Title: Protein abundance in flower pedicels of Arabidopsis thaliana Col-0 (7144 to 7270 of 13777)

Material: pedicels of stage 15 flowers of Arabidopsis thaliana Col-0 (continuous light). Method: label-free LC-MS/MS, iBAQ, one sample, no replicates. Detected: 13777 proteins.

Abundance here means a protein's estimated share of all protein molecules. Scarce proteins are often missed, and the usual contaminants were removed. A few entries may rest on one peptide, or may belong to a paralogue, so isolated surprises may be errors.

{"Rank": 7144, "Gene name": "At3g19550", "Accession": "AT3G19550", "Protein": "Glutamate racemase", "Share (ppm)": 5.4}
{"Rank": 7145, "Gene name": "MAMYB", "Accession": "Q9ASQ2", "Protein": "Transcription factor MAMYB", "Share (ppm)": 5.4}
{"Rank": 7146, "Gene name": "PRMT3", "Accession": "Q0WVD6", "Protein": "Probable protein arginine N-methyltransferase 3", "Share (ppm)": 5.4}
{"Rank": 7147, "Gene name": "TOL5", "Accession": "Q9FFQ0", "Protein": "TOM1-like protein 5", "Share (ppm)": 5.3}
{"Rank": 7148, "Gene name": "At2g26110", "Accession": "AT2G26110", "Protein": "Uncharacterized protein At2g26110", "Share (ppm)": 5.3}
{"Rank": 7149, "Gene name": "GFT1", "Accession": "Q84L08", "Protein": "GDP-fucose transporter 1", "Share (ppm)": 5.3}
{"Rank": 7150, "Gene name": "PEX6", "Accession": "Q8RY16", "Protein": "Peroxisomal ATPase PEX6", "Share (ppm)": 5.3}
{"Rank": 7151, "Gene name": "CXE13", "Accession": "Q9SMM9", "Protein": "Probable carboxylesterase 13", "Share (ppm)": 5.3}
{"Rank": 7152, "Gene name": "At3g04890", "Accession": "AT3G04890", "Protein": "AT3G04890 protein", "Share (ppm)": 5.3}
{"Rank": 7153, "Gene name": "ECI1", "Accession": "O04469", "Protein": "Enoyl-CoA delta isomerase 1, peroxisomal", "Share (ppm)": 5.3}
{"Rank": 7154, "Gene name": "CYS3", "Accession": "Q41906", "Protein": "Cysteine proteinase inhibitor 3", "Share (ppm)": 5.3}
{"Rank": 7155, "Gene name": "CIPK25", "Accession": "Q8W1D5", "Protein": "CBL-interacting serine/threonine-protein kinase 25", "Share (ppm)": 5.3}
{"Rank": 7156, "Gene name": "APF1", "Accession": "Q8VYV9", "Protein": "Aspartyl protease family protein 1", "Share (ppm)": 5.3}
{"Rank": 7157, "Gene name": "HDA2", "Accession": "Q944K3", "Protein": "Histone deacetylase 2", "Share (ppm)": 5.3}
{"Rank": 7158, "Gene name": "MORF6", "Accession": "O82169", "Protein": "Multiple organellar RNA editing factor 6, mitochondrial", "Share (ppm)": 5.3}
{"Rank": 7159, "Gene name": "At4g08960", "Accession": "AT4G08960", "Protein": "Serine/threonine-protein phosphatase 2A activator", "Share (ppm)": 5.3}
{"Rank": 7160, "Gene name": "GLE1", "Accession": "Q0WPZ7", "Protein": "mRNA export factor GLE1", "Share (ppm)": 5.3}
{"Rank": 7161, "Gene name": "ATG8E", "Accession": "Q8S926", "Protein": "Autophagy-related protein 8e", "Share (ppm)": 5.3}
{"Rank": 7162, "Gene name": "INDH", "Accession": "O49472", "Protein": "Iron-sulfur protein required for NADH dehydrogenase, mitochondrial", "Share (ppm)": 5.3}
{"Rank": 7163, "Gene name": "RBR1", "Accession": "Q9LKZ3", "Protein": "Retinoblastoma-related protein 1", "Share (ppm)": 5.3}
{"Rank": 7164, "Gene name": "BOR3", "Accession": "Q93Z13", "Protein": "Probable boron transporter 3", "Share (ppm)": 5.3}
{"Rank": 7165, "Gene name": "RH30", "Accession": "Q8W4R3", "Protein": "DEAD-box ATP-dependent RNA helicase 30", "Share (ppm)": 5.3}
{"Rank": 7166, "Gene name": "SMG7", "Accession": "A9QM73", "Protein": "Nonsense-mediated mRNA decay factor SMG7", "Share (ppm)": 5.3}
{"Rank": 7167, "Gene name": "At1g35340", "Accession": "AT1G35340", "Protein": "ATP-dependent protease La (LON) domain protein", "Share (ppm)": 5.3}
{"Rank": 7168, "Gene name": "FPA", "Accession": "Q8LPQ9", "Protein": "Flowering time control protein FPA", "Share (ppm)": 5.3}
{"Rank": 7169, "Gene name": "At5g06220", "Accession": "AT5G06220", "Protein": "Uncharacterized protein At5g06220", "Share (ppm)": 5.3}
{"Rank": 7170, "Gene name": "At5g08500", "Accession": "AT5G08500", "Protein": "Transmembrane CLPTM1 family protein", "Share (ppm)": 5.3}
{"Rank": 7171, "Gene name": "AT5G54100", "Accession": "AT5G54100", "Protein": "", "Share (ppm)": 5.3}
{"Rank": 7172, "Gene name": "POT4", "Accession": "Q9LD18", "Protein": "Potassium transporter 4", "Share (ppm)": 5.3}
{"Rank": 7173, "Gene name": "HIPP33", "Accession": "F4JZL7", "Protein": "Heavy metal-associated isoprenylated plant protein 33", "Share (ppm)": 5.3}
{"Rank": 7174, "Gene name": "NUP35", "Accession": "O04326", "Protein": "Nuclear pore complex protein NUP35", "Share (ppm)": 5.3}
{"Rank": 7175, "Gene name": "At3g09250", "Accession": "AT3G09250", "Protein": "Nuclear transport factor 2 (NTF2) family protein", "Share (ppm)": 5.3}
{"Rank": 7176, "Gene name": "VPS2.2", "Accession": "Q0WTY4", "Protein": "Vacuolar protein sorting-associated protein 2 homolog 2", "Share (ppm)": 5.3}
{"Rank": 7177, "Gene name": "PIS1", "Accession": "Q8LBA6", "Protein": "CDP-diacylglycerol--inositol 3-phosphatidyltransferase 1", "Share (ppm)": 5.3}
{"Rank": 7178, "Gene name": "At4g31570", "Accession": "AT4G31570", "Protein": "Nucleoporin", "Share (ppm)": 5.3}
{"Rank": 7179, "Gene name": "RLP54", "Accession": "F4KHA2", "Protein": "Receptor-like protein 54", "Share (ppm)": 5.3}
{"Rank": 7180, "Gene name": "AT3G42850", "Accession": "AT3G42850", "Protein": "", "Share (ppm)": 5.2}
{"Rank": 7181, "Gene name": "AUG4", "Accession": "Q8GYM3", "Protein": "AUGMIN subunit 4", "Share (ppm)": 5.2}
{"Rank": 7182, "Gene name": "POX1", "Accession": "P92983", "Protein": "Proline dehydrogenase 1, mitochondrial", "Share (ppm)": 5.2}
{"Rank": 7183, "Gene name": "ELP2", "Accession": "F4I1S7", "Protein": "Elongator complex protein 2", "Share (ppm)": 5.2}
{"Rank": 7184, "Gene name": "RPN8B", "Accession": "Q9C774", "Protein": "26S proteasome non-ATPase regulatory subunit 7 homolog B", "Share (ppm)": 5.2}
{"Rank": 7185, "Gene name": "RUS6", "Accession": "Q93YU2", "Protein": "Protein root UVB sensitive 6", "Share (ppm)": 5.2}
{"Rank": 7186, "Gene name": "At4g07390", "Accession": "Q8VY63", "Protein": "Mannose-P-dolichol utilization defect 1 protein homolog 2", "Share (ppm)": 5.2}
{"Rank": 7187, "Gene name": "At5g64480", "Accession": "AT5G64480", "Protein": "At5g64480", "Share (ppm)": 5.2}
{"Rank": 7188, "Gene name": "CSLA3", "Accession": "Q9LQC9", "Protein": "Probable glucomannan 4-beta-mannosyltransferase 3", "Share (ppm)": 5.2}
{"Rank": 7189, "Gene name": "At4g40050", "Accession": "AT4G40050", "Protein": "Signal transducer, putative (DUF3550/UPF0682)", "Share (ppm)": 5.2}
{"Rank": 7190, "Gene name": "TIM14-1", "Accession": "Q8RV04", "Protein": "Mitochondrial import inner membrane translocase subunit TIM14-1", "Share (ppm)": 5.2}
{"Rank": 7191, "Gene name": "NAC019", "Accession": "Q9C932", "Protein": "NAC domain-containing protein 19", "Share (ppm)": 5.2}
{"Rank": 7192, "Gene name": "PAT1H1", "Accession": "F4J077", "Protein": "Protein PAT1 homolog 1", "Share (ppm)": 5.2}
{"Rank": 7193, "Gene name": "CRK4", "Accession": "Q9FIM9", "Protein": "CDPK-related kinase 4", "Share (ppm)": 5.2}
{"Rank": 7194, "Gene name": "PAL4", "Accession": "Q9SS45", "Protein": "Phenylalanine ammonia-lyase 4", "Share (ppm)": 5.2}
{"Rank": 7195, "Gene name": "AOX1C", "Accession": "O22048", "Protein": "Ubiquinol oxidase 1c, mitochondrial", "Share (ppm)": 5.2}
{"Rank": 7196, "Gene name": "CP1", "Accession": "Q9FDX6", "Protein": "Calcium-binding protein CP1", "Share (ppm)": 5.2}
{"Rank": 7197, "Gene name": "At5g15750", "Accession": "AT5G15750", "Protein": "U3 small nucleolar ribonucleoprotein protein IMP3", "Share (ppm)": 5.2}
{"Rank": 7198, "Gene name": "ARP5", "Accession": "Q940Z2", "Protein": "Actin-related protein 5", "Share (ppm)": 5.2}
{"Rank": 7199, "Gene name": "At3g10780", "Accession": "F4J4Y0", "Protein": "Transmembrane emp24 domain-containing protein p24delta6", "Share (ppm)": 5.2}
{"Rank": 7200, "Gene name": "At1g17030", "Accession": "AT1G17030", "Protein": "Uncharacterized protein At1g17030/F20D23_27", "Share (ppm)": 5.2}
{"Rank": 7201, "Gene name": "MORF3", "Accession": "Q84JZ6", "Protein": "Multiple organellar RNA editing factor 3, mitochondrial", "Share (ppm)": 5.2}
{"Rank": 7202, "Gene name": "At5g27820", "Accession": "AT5G27820", "Protein": "(thale cress) hypothetical protein", "Share (ppm)": 5.2}
{"Rank": 7203, "Gene name": "At1g77930", "Accession": "AT1G77930", "Protein": "J domain-containing protein", "Share (ppm)": 5.2}
{"Rank": 7204, "Gene name": "ERV1", "Accession": "Q8GXX0", "Protein": "FAD-linked sulfhydryl oxidase ERV1", "Share (ppm)": 5.2}
{"Rank": 7205, "Gene name": "GT17", "Accession": "Q9CA34", "Protein": "Probable xyloglucan galactosyltransferase GT17", "Share (ppm)": 5.2}
{"Rank": 7206, "Gene name": "At1g72090", "Accession": "AT1G72090", "Protein": "Threonylcarbamoyladenosine tRNA methylthiotransferase", "Share (ppm)": 5.2}
{"Rank": 7207, "Gene name": "MPP10", "Accession": "Q9FJY5", "Protein": "M phase phosphoprotein 10", "Share (ppm)": 5.2}
{"Rank": 7208, "Gene name": "GATA28", "Accession": "Q8H1G0", "Protein": "GATA transcription factor 28", "Share (ppm)": 5.2}
{"Rank": 7209, "Gene name": "APUM5", "Accession": "Q9LJX4", "Protein": "Pumilio homolog 5", "Share (ppm)": 5.2}
{"Rank": 7210, "Gene name": "APUM6", "Accession": "Q9C5E7", "Protein": "Pumilio homolog 6, chloroplastic", "Share (ppm)": 5.2}
{"Rank": 7211, "Gene name": "LDL1", "Accession": "Q8VXV7", "Protein": "Lysine-specific histone demethylase 1 homolog 1", "Share (ppm)": 5.2}
{"Rank": 7212, "Gene name": "SCI1", "Accession": "Q8GWY0", "Protein": "Style cell-cycle inhibitor 1", "Share (ppm)": 5.2}
{"Rank": 7213, "Gene name": "At3g46450", "Accession": "AT3G46450", "Protein": "SEC14 cytosolic factor family protein / phosphoglyceride transfer family protein", "Share (ppm)": 5.2}
{"Rank": 7214, "Gene name": "At3g07690", "Accession": "Q9S785", "Protein": "Glycerol-3-phosphate dehydrogenase [NAD(+)] At3g07690, cytosolic", "Share (ppm)": 5.2}
{"Rank": 7215, "Gene name": "At3g28670", "Accession": "AT3G28670", "Protein": "At3g28670", "Share (ppm)": 5.2}
{"Rank": 7216, "Gene name": "At5g30490", "Accession": "AT5G30490", "Protein": "(thale cress) hypothetical protein", "Share (ppm)": 5.2}
{"Rank": 7217, "Gene name": "PTAC7", "Accession": "Q8VZV9", "Protein": "Protein PLASTID TRANSCRIPTIONALLY ACTIVE 7", "Share (ppm)": 5.2}
{"Rank": 7218, "Gene name": "At5g45960", "Accession": "Q9FJ40", "Protein": "GDSL esterase/lipase At5g45960", "Share (ppm)": 5.2}
{"Rank": 7219, "Gene name": "LPPE1", "Accession": "F4J220", "Protein": "Lipid phosphate phosphatase epsilon 1, chloroplastic", "Share (ppm)": 5.2}
{"Rank": 7220, "Gene name": "RS2Z33", "Accession": "Q8VYA5", "Protein": "Serine/arginine-rich splicing factor RS2Z33", "Share (ppm)": 5.2}
{"Rank": 7221, "Gene name": "TCP14", "Accession": "Q93Z00", "Protein": "Transcription factor TCP14", "Share (ppm)": 5.2}
{"Rank": 7222, "Gene name": "AL2", "Accession": "Q9SRM4", "Protein": "PHD finger protein ALFIN-LIKE 2", "Share (ppm)": 5.2}
{"Rank": 7223, "Gene name": "VIP5", "Accession": "Q9C950", "Protein": "Protein RTF1 homolog", "Share (ppm)": 5.2}
{"Rank": 7224, "Gene name": "PME33", "Accession": "Q9STY3", "Protein": "Probable pectinesterase/pectinesterase inhibitor 33", "Share (ppm)": 5.2}
{"Rank": 7225, "Gene name": "GK-2", "Accession": "Q9M682", "Protein": "Guanylate kinase 2", "Share (ppm)": 5.2}
{"Rank": 7226, "Gene name": "MND1", "Accession": "Q8GYD2", "Protein": "Meiotic nuclear division protein 1 homolog", "Share (ppm)": 5.2}
{"Rank": 7227, "Gene name": "At5g26330", "Accession": "AT5G26330", "Protein": "At5g26330", "Share (ppm)": 5.1}
{"Rank": 7228, "Gene name": "UNE12", "Accession": "O22768", "Protein": "Transcription factor UNE12", "Share (ppm)": 5.1}
{"Rank": 7229, "Gene name": "DMS3", "Accession": "Q94A79", "Protein": "Protein DEFECTIVE IN MERISTEM SILENCING 3", "Share (ppm)": 5.1}
{"Rank": 7230, "Gene name": "FAD-OXR", "Accession": "Q9SUC6", "Protein": "Berberine bridge enzyme-like 22", "Share (ppm)": 5.1}
{"Rank": 7231, "Gene name": "CYP734A1", "Accession": "O48786", "Protein": "Cytochrome P450 734A1", "Share (ppm)": 5.1}
{"Rank": 7232, "Gene name": "PUB44", "Accession": "Q9LM76", "Protein": "U-box domain-containing protein 44", "Share (ppm)": 5.1}
{"Rank": 7233, "Gene name": "FPGS3", "Accession": "Q8W035", "Protein": "Folylpolyglutamate synthase", "Share (ppm)": 5.1}
{"Rank": 7234, "Gene name": "At1g64850", "Accession": "AT1G64850", "Protein": "At1g64850/F13O11_15", "Share (ppm)": 5.1}
{"Rank": 7235, "Gene name": "DDA1", "Accession": "Q9FFS4", "Protein": "DET1- and DDB1-associated protein 1", "Share (ppm)": 5.1}
{"Rank": 7236, "Gene name": "At2g43110", "Accession": "AT2G43110", "Protein": "At2g43110", "Share (ppm)": 5.1}
{"Rank": 7237, "Gene name": "At1g75030", "Accession": "AT1G75030", "Protein": "TLP-3", "Share (ppm)": 5.1}
{"Rank": 7238, "Gene name": "At1g24160", "Accession": "AT1G24160", "Protein": "Uncharacterized protein", "Share (ppm)": 5.1}
{"Rank": 7239, "Gene name": "ATI1", "Accession": "O82775", "Protein": "ATG8-interacting protein 1", "Share (ppm)": 5.1}
{"Rank": 7240, "Gene name": "At1g34750", "Accession": "Q9S9Z7", "Protein": "Probable protein phosphatase 2C 10", "Share (ppm)": 5.1}
{"Rank": 7241, "Gene name": "AT3G13670", "Accession": "AT3G13670", "Protein": "", "Share (ppm)": 5.1}
{"Rank": 7242, "Gene name": "At4g18930", "Accession": "O04147", "Protein": "Cyclic phosphodiesterase", "Share (ppm)": 5.1}
{"Rank": 7243, "Gene name": "MFDR", "Accession": "Q8W3L1", "Protein": "NADPH:adrenodoxin oxidoreductase, mitochondrial", "Share (ppm)": 5.1}
{"Rank": 7244, "Gene name": "At2g27000", "Accession": "AT2G27000", "Protein": "CYP705A8", "Share (ppm)": 5.1}
{"Rank": 7245, "Gene name": "ALA1", "Accession": "P98204", "Protein": "Phospholipid-transporting ATPase 1", "Share (ppm)": 5.1}
{"Rank": 7246, "Gene name": "PRMT12", "Accession": "O82210", "Protein": "Probable protein arginine N-methyltransferase 1.2", "Share (ppm)": 5.1}
{"Rank": 7247, "Gene name": "PTB", "Accession": "Q9MAC5", "Protein": "Polypyrimidine tract-binding protein homolog 1", "Share (ppm)": 5.1}
{"Rank": 7248, "Gene name": "LBD1", "Accession": "Q9LQR0", "Protein": "LOB domain-containing protein 1", "Share (ppm)": 5.1}
{"Rank": 7249, "Gene name": "MED23", "Accession": "F4I4P3", "Protein": "Mediator of RNA polymerase II transcription subunit 23", "Share (ppm)": 5.1}
{"Rank": 7250, "Gene name": "A6", "Accession": "Q06915", "Protein": "Probable glucan endo-1,3-beta-glucosidase A6", "Share (ppm)": 5.1}
{"Rank": 7251, "Gene name": "At1g74320", "Accession": "Q8L518", "Protein": "Probable choline kinase 2", "Share (ppm)": 5.1}
{"Rank": 7252, "Gene name": "At5g55640", "Accession": "AT5G55640", "Protein": "(thale cress) hypothetical protein", "Share (ppm)": 5.1}
{"Rank": 7253, "Gene name": "SEC15A", "Accession": "Q9LXX6", "Protein": "Exocyst complex component SEC15A", "Share (ppm)": 5.1}
{"Rank": 7254, "Gene name": "YY1", "Accession": "Q2V3L3", "Protein": "Zinc finger transcription factor YY1", "Share (ppm)": 5.1}
{"Rank": 7255, "Gene name": "PLM", "Accession": "Q9XIG2", "Protein": "Protein PHLOEM UNLOADING MODULATOR", "Share (ppm)": 5.1}
{"Rank": 7256, "Gene name": "At5g64180", "Accession": "AT5G64180", "Protein": "Tropomyosin", "Share (ppm)": 5.1}
{"Rank": 7257, "Gene name": "At5g59500", "Accession": "AT5G59500", "Protein": "Uncharacterized protein At5g59500", "Share (ppm)": 5.1}
{"Rank": 7258, "Gene name": "COQ5", "Accession": "Q9LVC8", "Protein": "2-methoxy-6-polyprenyl-1,4-benzoquinol methylase, mitochondrial", "Share (ppm)": 5.1}
{"Rank": 7259, "Gene name": "ACR3", "Accession": "O49285", "Protein": "ACT domain-containing protein ACR3", "Share (ppm)": 5.1}
{"Rank": 7260, "Gene name": "LIP1P", "Accession": "Q8LEE8", "Protein": "Lipoyl synthase, chloroplastic", "Share (ppm)": 5.1}
{"Rank": 7261, "Gene name": "FPF1", "Accession": "O23624", "Protein": "Flowering-promoting factor 1", "Share (ppm)": 5.1}
{"Rank": 7262, "Gene name": "At5g08420", "Accession": "AT5G08420", "Protein": "KRR1 small subunit processome component", "Share (ppm)": 5.1}
{"Rank": 7263, "Gene name": "LAF3", "Accession": "A0A1I9LN01", "Protein": "Protein LONG AFTER FAR-RED 3", "Share (ppm)": 5.1}
{"Rank": 7264, "Gene name": "At2g43590", "Accession": "O24658", "Protein": "Endochitinase At2g43590", "Share (ppm)": 5.1}
{"Rank": 7265, "Gene name": "AT4G36980", "Accession": "AT4G36980", "Protein": "", "Share (ppm)": 5.1}
{"Rank": 7266, "Gene name": "NUDT16", "Accession": "Q9LHK1", "Protein": "Nudix hydrolase 16, mitochondrial", "Share (ppm)": 5.1}
{"Rank": 7267, "Gene name": "At2g37160", "Accession": "AT2G37160", "Protein": "Uncharacterized protein At2g37160", "Share (ppm)": 5.1}
{"Rank": 7268, "Gene name": "AT5G22340", "Accession": "AT5G22340", "Protein": "", "Share (ppm)": 5.1}
{"Rank": 7269, "Gene name": "RZ1B", "Accession": "O22703", "Protein": "Glycine-rich RNA-binding protein RZ1B", "Share (ppm)": 5.1}
{"Rank": 7270, "Gene name": "DSPTP1B", "Accession": "Q9M8K7", "Protein": "Dual specificity protein phosphatase 1B", "Share (ppm)": 5}